**Lys-Glu**

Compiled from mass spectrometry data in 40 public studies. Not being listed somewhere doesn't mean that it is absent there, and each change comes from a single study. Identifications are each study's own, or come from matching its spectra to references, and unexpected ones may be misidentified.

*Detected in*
feces (Homo sapiens) [5 studies]
feces (Mus musculus) [5 studies]
liver (Mus musculus) [3 studies]
liver (Eleutheronema tetradactylum) [2 studies]
intestinal contents (Mus musculus) [2 studies]
cecal contents (Rattus norvegicus) [2 studies]
intestinal contents (Acrossocheilus fasciatus) [1 study]
whole body (Anopheles coluzzii with Plasmodium falciparum) [1 study]
hindgut (Apis mellifera) [1 study]
fruiting body (Auricularia heimuer) [1 study]
jejunal contents (Bos taurus) [1 study]
hindgut (Cyprinus carpio) [1 study]
hindgut (Cyprinus carpio with Aeromonas hydrophila) [1 study]
intestinal contents (Cyprinus carpio) [1 study]
mycelium (Fusarium oxysporum) [1 study]
leaf (Glycine max) [1 study]
root (Glycine max) [1 study]
seed (Glycine max) [1 study]
stem (Glycine max) [1 study]
diabetic foot ulcer (Homo sapiens with Staphylococcus aureus) [1 study]
left atrial appendage (Homo sapiens) [1 study]
cultured cells (Komagataella phaffii) [1 study]
hepatopancreas (Macrobrachium rosenbergii) [1 study]
intestinal contents (Micropterus salmoides) [1 study]
cecal contents (Mus musculus) [1 study]
colon (Mus musculus) [1 study]
colon contents (Mus musculus) [1 study]
intestinal contents (Mus musculus with Escherichia coli) [1 study]
colon (Rattus norvegicus) [1 study]
cultured cells (Salmonella enterica) [1 study]
liver (Silurus meridionalis) [1 study]
cultured cells (Staphylococcus aureus) [1 study]
rhizosphere soil (microbial community with Zea mays) [1 study]

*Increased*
high-fat diet vs normal chow, both under normal light/dark cycle, in cecal contents of male C57BL/6J mice: 12x (n=6)
Sphingomonas paucimobilis-conditioned vs uninoculated LB medium, in LB broth culture supernatant for Sphingomonas paucimobilis: 1.7x (n=3)

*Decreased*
Hypsizygus marmoreus vs none, both on a high-fat diet, in feces of mice: 2.8x (n=5)